Fecal metabolites of formula-fed human infants at 1 month of age, prebiotic formula arm

Term infants in Poland who had been fully weaned from breast milk were randomized to a cow's milk-based infant formula containing the prebiotics fructo- and galactooligosaccharides, with or without the probiotic Lactobacillus paracasei ssp. paracasei F19. This sample set comes from the prebiotic-only arm at 1 month of age, the baseline when the study formula was started. Freeze-dried stool was extracted in methanol-water, derivatized and profiled by gas chromatography time-of-flight mass spectrometry.

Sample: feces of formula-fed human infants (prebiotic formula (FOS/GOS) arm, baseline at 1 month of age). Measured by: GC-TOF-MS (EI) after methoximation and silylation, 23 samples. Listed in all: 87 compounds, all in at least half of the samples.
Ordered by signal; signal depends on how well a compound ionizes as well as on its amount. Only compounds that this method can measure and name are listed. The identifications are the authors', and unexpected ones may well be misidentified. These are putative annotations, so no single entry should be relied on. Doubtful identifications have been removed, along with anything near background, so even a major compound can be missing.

Pyroglutamic acid; Fructose; Fucose; Oleic acid; Palmitic acid; Valine; Glucose; Tyrosine; Galactose: seen in 22 of 23; Ornithine; 2-Aminobutyric acid; 4-Hydroxyphenylacetic acid: seen in 22 of 23; Myristic acid; Aminomalonic acid; Leucine; Arachidonic acid; Linoleic acid; beta-Alanine: seen in 17 of 23; Lysine.
Arachidic acid; Cholesterol; GABA: seen in 19 of 23; Cysteine; myo-Inositol; Glycerol; alpha-Tocopherol; Cinnamic acid; Heptadecanoic acid; beta-Sitosterol; Threonine: seen in 22 of 23; Stearic acid; Proline; Lauric acid; Succinic acid; Isoleucine; Glycine; Cadaverine; Adipic acid.
N-Acetylglucosamine; Pipecolic acid; Erythritol; Tyramine; Phenylalanine; Glyceric acid; Campesterol; Glutamic acid; Azelaic acid; Methionine; 2-Oxoglutaric acid; Deoxyribose; Phenyllactic acid; Creatinine: seen in 22 of 23; Glutamine; Serine; Xylitol; Squalene; FA 20:1: seen in 21 of 23.
Ribose; Galactitol; Pantothenic acid; 3-Hydroxybutyric acid; gamma-Tocopherol; Cholic acid; Indole-3-acetic acid; Docosahexaenoic acid; scyllo-Inositol; Citramalic acid; Stigmasterol; Glucuronic acid; Threonic acid; Malic acid; Citric acid; Palmitoleic acid; Acetaminophen; Pentadecanoic acid; Ferulic acid.
Chiro-inositol; Arabinose; Glutaric acid; Sucrose; Maltose; trans-Aconitic acid: seen in 22 of 23; Phenylpropanoic acid: seen in 18 of 23; Coprostanol; Quinic acid; MG 14:0: seen in 22 of 23; Uric acid: seen in 22 of 23.

Pyroglutamic acid leads the list, but in GC-MS it partly forms from glutamine and glutamic acid during derivatization, so its signal overstates the free compound. Free sugars such as fructose, fucose, glucose and galactose rank highly, along with long-chain fatty acids such as oleic and palmitic acid and amino acids including valine and tyrosine.